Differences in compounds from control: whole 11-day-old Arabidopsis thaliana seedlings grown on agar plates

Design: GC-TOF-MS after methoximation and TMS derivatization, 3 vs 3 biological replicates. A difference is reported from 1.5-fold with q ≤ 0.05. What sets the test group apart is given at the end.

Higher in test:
Glutamine: 16×, 3/3 agree; 1,3-Diaminopropane: 8.5×, 3/3 agree; Isomaltose: 8.1×, 3/3 agree; Asparagine: 7.9×, 3/3 agree; Ascorbic acid: 6.3×, 3/3 agree; Tyrosine: 5.3×, 3/3 agree; Threonic acid: 2.9×, 3/3 agree; Leucine: 2.3×, 3/3 agree; Histidine: 2.1×, 3/3 agree; myo-Inositol: 1.8×, 3/3 agree; Nicotianamine: 1.8×, 3/3 agree; cis-Caffeic acid: 1.7×, 3/3 agree; beta-Alanine: 1.6×, 3/3 agree.

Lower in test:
cis-Aconitic acid: 12×, 3/3 agree; Ribose: 9.5×, 3/3 agree; Shikimic acid: 4.3×, 3/3 agree; Aspartic acid: 3.9×, 3/3 agree; Malic acid: 3.5×, 3/3 agree; Glyceric acid: 3.2×, 3/3 agree; Galacturonic acid: 2.6×, 3/3 agree; Fumaric acid: 2.5×, 3/3 agree; Spermidine: 2.4×, 3/3 agree; Phosphate: 2×, 3/3 agree; Glycerol 3-phosphate: 1.7×, 3/3 agree.

What differed: ahp2,3,5 triple mutant vs wild type, without NaCl. AHP2, AHP3 and AHP5 are histidine phosphotransfer proteins that pass the cytokinin signal from membrane receptors to nuclear response regulators. The ahp2 ahp3 ahp5 triple mutant is almost completely defective in cytokinin signalling and has been reported to be salt tolerant. Mutant and wild-type (Col-0) seedlings were grown for 10 days on sucrose-containing MS agar and then held for 24 hours on sucrose-free medium without NaCl. Whole seedlings were profiled by GC-MS.

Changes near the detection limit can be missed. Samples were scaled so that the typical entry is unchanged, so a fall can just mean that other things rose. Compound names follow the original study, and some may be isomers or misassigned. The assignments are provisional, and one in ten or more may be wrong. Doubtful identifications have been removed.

The amides glutamine and asparagine are higher in the mutant, as are ascorbic acid, isomaltose and 1,3-diaminopropane. The tricarboxylic acid cycle intermediates cis-aconitic, malic and fumaric acid are lower, together with ribose and shikimic acid.